Title: PI 16:1_18:2

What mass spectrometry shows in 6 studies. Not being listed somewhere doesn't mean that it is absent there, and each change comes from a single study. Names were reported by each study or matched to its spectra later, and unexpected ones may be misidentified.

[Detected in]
- cultured cells (Candida albicans): 1 study
- whole adult (Drosophila melanogaster): 1 study
- HCCLM3 cells (Homo sapiens): 1 study
- saliva (Homo sapiens): 1 study
- cancer-associated adipocytes (Mus musculus): 1 study

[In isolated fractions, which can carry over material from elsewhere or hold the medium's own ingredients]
- flight muscle, mitochondria (Drosophila melanogaster): 1 study